TG 51:0

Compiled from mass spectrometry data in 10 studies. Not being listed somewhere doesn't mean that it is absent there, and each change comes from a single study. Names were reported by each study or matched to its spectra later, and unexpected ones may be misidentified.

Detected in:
- blood plasma (Homo sapiens): 4 studies
- young adult (Caenorhabditis elegans): 1 study
- heart left ventricle (Homo sapiens): 1 study
- urine (Homo sapiens): 1 study
- breast milk (Homo sapiens): 1 study
- esophageal squamous cell carcinoma cells (Homo sapiens): 1 study
- OVCAR-8 cells (Homo sapiens): 1 study